# Seed metabolite changes between 30 and 45 days after anthesis in the grain faba bean QiDou No.2 (negative-ion LC-MS)

Seeds of the grain faba bean (Vicia faba) cultivar QiDou No.2 were harvested at 30 and 45 days after flowering and profiled by untargeted reverse-phase LC-MS in negative-ion mode. Over this period the seed moves from active filling toward maturation, when storage reserves and desiccation-protective sugars accumulate.

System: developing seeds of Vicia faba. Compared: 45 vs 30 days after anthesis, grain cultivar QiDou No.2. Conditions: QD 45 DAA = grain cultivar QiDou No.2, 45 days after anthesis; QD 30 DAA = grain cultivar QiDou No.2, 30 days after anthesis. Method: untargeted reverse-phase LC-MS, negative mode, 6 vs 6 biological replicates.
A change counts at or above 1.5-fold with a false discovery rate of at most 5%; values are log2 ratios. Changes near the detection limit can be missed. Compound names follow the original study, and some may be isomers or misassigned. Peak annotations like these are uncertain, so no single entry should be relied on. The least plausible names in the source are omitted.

Of 28 compounds compared, 11 were higher and 6 lower in “QD 45 DAA” than in “QD 30 DAA”.

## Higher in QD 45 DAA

| name | log2 ratio | replicates agreeing |
| --- | --- | --- |
| Stachyose | +10.1 | 6/6 |
| Allantoic acid | +9.0 | 6/6 |
| N-Acetylglutamic acid | +5.2 | 6/6 |
| PA 16:0_18:1 | +5.2 | 6/6 |
| Glu-Arg | +4.7 | 6/6 |
| Raffinose | +3.9 | 6/6 |
| PA 18:1_18:3 | +2.2 | 6/6 |
| UDP-galactose | +1.7 | 6/6 |
| PA 16:0_18:2 | +1.6 | 6/6 |
| Ala-Pro | +1.5 | 6/6 |
| Glutamic acid | +1.1 | 6/6 |

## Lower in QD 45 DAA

| molecule | log2 ratio | replicates agreeing |
| --- | --- | --- |
| DOPA | -8.5 | 6/6 |
| Epigallocatechin | -7.9 | 6/6 |
| L-Dopa 3'-glucoside | -3.3 | 6/6 |
| PA 18:3_18:3 | -3.2 | 5/6 |
| Inosine | -2.2 | 6/6 |
| Uridine | -2.0 | 6/6 |

The raffinose-family sugars stachyose and raffinose rise strongly by 45 days, as expected when seeds prepare for desiccation, and allantoic acid, a ureide form of nitrogen, also climbs. DOPA and epigallocatechin drop steeply. Changes of several hundred-fold mean the compound was barely detectable at one of the two stages.